# Metabolite time course in bloodstream-form Trypanosoma brucei exposed to eflornithine

Bloodstream-form Trypanosoma brucei strain 427 was grown in HMI-9 medium with fetal calf serum. The cells were then sampled untreated, or after 1 or 24 hours with 500 µM eflornithine (DFMO). Eflornithine irreversibly inhibits ornithine decarboxylase, the first enzyme of polyamine synthesis, which turns ornithine into putrescine. It is used with nifurtimox to treat late-stage human African trypanosomiasis. Metabolite extracts of the cells were profiled by untargeted HILIC LC-MS.

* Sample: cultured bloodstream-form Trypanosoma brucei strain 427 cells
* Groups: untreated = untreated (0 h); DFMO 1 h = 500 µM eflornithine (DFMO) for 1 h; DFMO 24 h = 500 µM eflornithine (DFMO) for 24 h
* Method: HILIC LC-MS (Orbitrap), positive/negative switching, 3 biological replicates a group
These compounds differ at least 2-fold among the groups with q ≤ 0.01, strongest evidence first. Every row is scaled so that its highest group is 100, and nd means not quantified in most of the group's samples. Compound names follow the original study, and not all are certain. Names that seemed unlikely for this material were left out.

Metabolite,untreated,DFMO 1 h,DFMO 24 h
N-Acetylputrescine,100,77,15
Sedoheptulose 7-phosphate,19,29,100
N-Acetylornithine,20,46,100
Ornithine,18,32,100

Ornithine, the substrate of the blocked enzyme, climbs steadily and is highest at 24 hours, and N-acetylornithine follows the same course. N-acetylputrescine, downstream of the block, falls to a small fraction of its untreated level by 24 hours. Identifications rest on accurate mass matching, so isomers cannot be excluded.